Indoxyl sulfate

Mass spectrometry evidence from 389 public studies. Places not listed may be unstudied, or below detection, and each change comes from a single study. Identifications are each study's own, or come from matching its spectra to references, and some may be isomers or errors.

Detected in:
blood serum (Homo sapiens)  49 studies
blood plasma (Homo sapiens)  47 studies
blood serum (Mus musculus)  47 studies
feces (Mus musculus)  31 studies
liver (Mus musculus)  26 studies
blood serum (Rattus norvegicus)  17 studies
blood plasma (Mus musculus)  14 studies
urine (Homo sapiens)  12 studies
feces (Homo sapiens)  11 studies
blood (Homo sapiens)  8 studies
brain (Mus musculus)  6 studies
heart (Mus musculus)  6 studies
blood plasma (Bos taurus)  5 studies
cecal contents (Mus musculus)  5 studies
blood serum (Sus scrofa)  5 studies
blood serum (Bos taurus)  4 studies
colon contents (Mus musculus)  4 studies
colon (Mus musculus)  4 studies
blood plasma (Rattus norvegicus)  4 studies
saliva (Homo sapiens)  3 studies
red blood cells (Homo sapiens)  3 studies
feces (Rattus norvegicus)  3 studies
liver (Rattus norvegicus)  3 studies
blood plasma (Sus scrofa)  3 studies
feces (Bos taurus)  2 studies
milk (Bos taurus)  2 studies
blood plasma (Gallus gallus)  2 studies
blood serum (Gallus gallus)  2 studies
breast milk (Homo sapiens)  2 studies
intestinal contents (Mus musculus)  2 studies
lung (Mus musculus)  2 studies
kidney (Mus musculus)  2 studies
skeletal muscle (Mus musculus)  2 studies
gastrocnemius muscle (Mus musculus)  2 studies
quadriceps muscle (Mus musculus)  2 studies
blood serum (Ovis aries)  2 studies
esophagus (Rattus norvegicus)  2 studies
milk (Sus scrofa)  2 studies
liver (Bos grunniens)  1 study
milk (Bos grunniens)  1 study
jejunum (Bos grunniens)  1 study
jejunum (Bos grunniens with Escherichia coli)  1 study
jejunum (Bos grunniens with Escherichia coli with Pediococcus pentosaceus)  1 study
milk (Bubalus bubalis)  1 study
ovary (Canis lupus familiaris)  1 study
blood serum (Canis lupus familiaris)  1 study
blood plasma (Canis lupus familiaris)  1 study
blood plasma (Capra hircus)  1 study
rectal contents (Capra hircus)  1 study
blood serum (Capra hircus)  1 study
milk (Capra hircus)  1 study
ovary (Capra hircus)  1 study
uterus (Capra hircus)  1 study
milk (Equus asinus)  1 study
milk (Equus caballus)  1 study
blood serum (Felis catus)  1 study
blood plasma (Gallus gallus with Mycoplasma synoviae)  1 study
cecum (Gallus gallus)  1 study
feces (Gallus gallus)  1 study
subcutaneous adipose tissue (Gallus gallus domesticus)  1 study
liver (Homo sapiens)  1 study
myometrium (Homo sapiens)  1 study
colorectal tumor (Homo sapiens)  1 study
carotid atherosclerotic plaque (Homo sapiens)  1 study
nasal lavage fluid (Homo sapiens)  1 study
bronchoalveolar lavage fluid (Homo sapiens)  1 study
colostrum (Homo sapiens)  1 study
dried blood spot (Homo sapiens)  1 study
diabetic foot ulcer (Homo sapiens with Staphylococcus aureus)  1 study
left atrial appendage (Homo sapiens)  1 study
cerebrospinal fluid (Homo sapiens)  1 study
synovial fluid (Homo sapiens)  1 study
tear fluid (Homo sapiens)  1 study
seminal plasma (Homo sapiens)  1 study
platelets (Homo sapiens)  1 study
kidney (Homo sapiens)  1 study
vitreous humor (Homo sapiens)  1 study
bronchial epithelial lining fluid (Homo sapiens)  1 study
sputum (Homo sapiens)  1 study
skin (Homo sapiens)  1 study
patient-derived xenograft tumor (Homo sapiens with Mus musculus)  1 study
breast tumor (Homo sapiens)  1 study
meconium (Homo sapiens)  1 study
uterine fluid (Homo sapiens)  1 study
semen (Homo sapiens)  1 study
milk (Homo sapiens)  1 study
glioblastoma xenograft (Homo sapiens with Mus musculus)  1 study
nasal mucus (Homo sapiens)  1 study
colorectum (Homo sapiens)  1 study
follicular fluid (Homo sapiens)  1 study
pancreas (Homo sapiens)  1 study
colon (Macaca fascicularis)  1 study
blood serum (Moschus berezovskii)  1 study
glioblastoma (Mus musculus)  1 study
hippocampus (Mus musculus)  1 study
duodenal contents (Mus musculus)  1 study
jejunal contents (Mus musculus)  1 study
ileal contents (Mus musculus)  1 study
skin (Mus musculus)  1 study
blood (Mus musculus)  1 study
dorsal skin (Mus musculus)  1 study
feces (Mus musculus with Chlamydia muridarum)  1 study
heart left ventricle (Mus musculus)  1 study
feces (Mus musculus with Rhizopus microsporus)  1 study
feces (Mus musculus with Limosilactobacillus fermentum)  1 study
4T1 tumor (Mus musculus)  1 study
subcutaneous adipose tissue (Mus musculus)  1 study
colonic contents (Mus musculus)  1 study
gut contents (Mus musculus)  1 study
intestinal contents (Mus musculus with Escherichia coli)  1 study
stomach (Mus musculus)  1 study
small intestinal content (Mus musculus)  1 study
epididymal white adipose tissue (Mus musculus)  1 study
visceral white adipose tissue (Mus musculus)  1 study
prostate (Mus musculus)  1 study
placenta (Mus musculus)  1 study
fetal serum (Mus musculus)  1 study
cerebral cortex (Mus musculus)  1 study
striatum (Mus musculus)  1 study
blood serum (Mus musculus with Babesia microti)  1 study
articular cartilage (Mus musculus)  1 study
blood plasma (Oryctolagus cuniculus)  1 study
abdominal aorta (Oryctolagus cuniculus)  1 study
longissimus dorsi muscle (Ovis aries)  1 study
milk (Ovis aries)  1 study
feces (Panthera tigris altaica)  1 study
brain (Rattus norvegicus)  1 study
lung (Rattus norvegicus)  1 study
kidney (Rattus norvegicus)  1 study
urine (Rattus norvegicus)  1 study
cecal contents (Rattus norvegicus)  1 study
left ventricle (Rattus norvegicus)  1 study
cecal content (Sus scrofa)  1 study
cervix (Sus scrofa)  1 study
endometrium (Sus scrofa)  1 study
jejunum (Sus scrofa)  1 study
placenta (Sus scrofa)  1 study
heart (Sus scrofa)  1 study
semen (Tursiops truncatus)  1 study
seminal plasma (Tursiops truncatus)  1 study

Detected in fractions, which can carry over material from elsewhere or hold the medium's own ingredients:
urine, extracellular vesicles (Homo sapiens)  1 study
red blood cells, erythrocytes (Homo sapiens)  1 study

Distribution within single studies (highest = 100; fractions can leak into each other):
Homo sapiens: blood plasma 100, blood 69, red blood cells 39

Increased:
knee articular cartilage of wild-type male mice | 18-month-old vs 2-month-old | 2x (n=6)
human blood plasma | hepatocellular carcinoma vs healthy donors | 2.3x (n=35)
human blood plasma | benign hepatic lesions vs healthy donors | 2x (n=35)
blood plasma of male Sprague-Dawley rats | Pangxiejiao extract 1 g/kg/d vs none, both on high-fat high-fructose diet | 1.5x (n=6)
blood serum of mice | control purified diet vs chow, at baseline (0 h) | 3.1x (n=5)
blood serum of male mice on a 60% high-fat diet | ApcMin/+ vs wild type, both on a high-fat diet | 2.9x (n=6)
serum of adult sepsis patients | carbapenem-susceptible K. pneumoniae sepsis vs culture-negative sepsis | 15x (n=15)
human serum | chronic kidney disease vs healthy | 3.8x (n=9)
serum of Sprague-Dawley rats | podophyllotoxin (20 mg/kg/day) vs control | 1.7x (n=7)
blood serum of adults | end-stage renal disease vs healthy | 30x (n=68)
brain of rats | middle cerebral artery occlusion stroke vs sham surgery | 2.2x (n=6)
colon tissue of male C57BL/6 mice | DSS-induced colitis vs healthy control | 4.1x (n=6)
feces of mice | 4.9 GHz radiofrequency radiation (35 d) vs sham exposure | 4.4x (n=6)
hippocampus of male C57BL/6J mice | Semen Cuscutae flavonoids 120 mg/kg daily vs saline, both under chronic unpredictable mild stress | 2x (n=6)
kidney of Sprague-Dawley rats | podophyllotoxin (20 mg/kg/day) vs control | 2.2x (n=7)
liver of mice after hepatic ischemia-reperfusion | Btg2 knockout vs wild type, both after hepatic ischemia-reperfusion | 4.9x (n=5)
liver of C57BL/6J mice | Ace2 knockout vs wild type | 3.5x (n=5)
liver of male ICR mice | tetracycline vs saline | 2.8x (n=7)
liver of male C57BL/6J mice | carbon tetrachloride-induced acute liver injury vs olive oil control | 1.8x (n=7)
pancreatic tissue from patients with pancreatic ductal adenocarcinoma | PDAC tumor vs non-tumor pancreatic tissue | 1.6x (n=33)
human semen | men aged 45-54 vs men aged 26-30 | 1.9x (n=30)
uterus of female Jining Gray goats | 2 months old vs newborn | 19x (n=5)

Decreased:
blood plasma of male Sprague-Dawley rats | high-fat high-fructose diet vs basal diet (10 weeks) | 2.1x (n=6)
blood plasma of mice | high-fat diet vs low-fat diet | 1.9x (n=7)
blood plasma of 12-week-old C57BL/6J mice | TDP-43 ALS model vs wild type | 1.9x (n=8)
blood plasma of Beagle puppies | early-life antibiotics vs no antibiotics | 4.4x (n=5)
EDTA blood plasma of adults | transplant recipients at acute GvHD onset vs healthy sibling donors | 1.7x (n=12)
human EDTA blood plasma from adults in HLA-identical sibling stem cell transplant pairs | transplant recipients at acute GVHD onset vs healthy sibling donors | 1.7x (n=26)
blood serum of mice | ketogenic diet vs control purified diet, at baseline (0 h) | 3.3x (n=5)
blood serum of male C57BL/6 mice | high-fat diet (NAFLD) vs standard chow, 12 weeks | 2.1x (n=9)
blood serum of 13-day-old neonatal mice | experimental NEC vs healthy control | 1.6x (n=4)
serum of male C57BL/6 mice | intratracheal LPS (8 h) vs saline | 3.5x (n=5)
blood serum of Holstein dairy cattle | summer heat stress vs normal conditions, growing heifers | 2.4x (n=6)
blood serum of female C57BL/6 mice | broad-spectrum antibiotics vs untreated, both uninfected | 140x (n=6)
human blood serum | liver cirrhosis vs healthy | 2.7x (n=26)
serum of female BALB/c mice | Babesia microti infection, 9 days vs non-infected | 4.5x (n=8)
blood serum of adult women | breast cancer vs healthy controls | 2.1x (n=27)
jejunum of yak calves | ETEC challenge vs unchallenged control | 1.6x (n=8)
liver of young male C57BL/6J mice | 30% inulin fiber diet vs regular diet | 3.4x (n=5)
liver of young male C57BL/6J mice | modified 30% inulin fiber diet vs regular diet | 6.5x (n=5)
liver of C57BL/6 mice | high-fat high-sucrose diet vs low-fat low-sucrose diet | 1.6x (n=8)
lung tissue of mice | LPS-induced acute lung injury vs PBS | 1.8x (n=10)

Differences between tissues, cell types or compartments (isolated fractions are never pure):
Homo sapiens | red blood cells vs plasma, after 10 h fasting | 2.1x lower (n=4)
Homo sapiens | red blood cells vs plasma | 2x lower (n=3)
Homo sapiens | red blood cell fraction vs plasma | 2.4x lower (n=4)